CL 18:1_18:1_18:2_18:2

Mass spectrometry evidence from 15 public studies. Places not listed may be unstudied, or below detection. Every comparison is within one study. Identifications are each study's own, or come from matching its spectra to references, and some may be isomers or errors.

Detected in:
• liver (Mus musculus) — 4 studies
• heart (Mus musculus) — 2 studies
• cultured cells (Candida albicans) — 1 study
• colorectal tumor (Homo sapiens) — 1 study
• breast cancer xenograft (Homo sapiens with Mus musculus) — 1 study
• breast cancer xenograft (Homo sapiens with Mus musculus with Gallus gallus) — 1 study
• cancer-associated adipocytes (Mus musculus) — 1 study
• spleen B cells (Mus musculus) — 1 study
• inguinal white adipose tissue (Mus musculus) — 1 study
• colon (Mus musculus) — 1 study
• hepatocytes (Mus musculus) — 1 study
• cerebral cortex (Mus musculus) — 1 study
• skeletal muscle satellite cells (Ovis aries) — 1 study

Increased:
• heart tissue of mice; two-hit HFpEF (high-fat diet + L-NAME) vs control: 2.3-fold (n=3)

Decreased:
• liver of male ICR mice; high-fat diet vs control diet: 1.9-fold (n=6)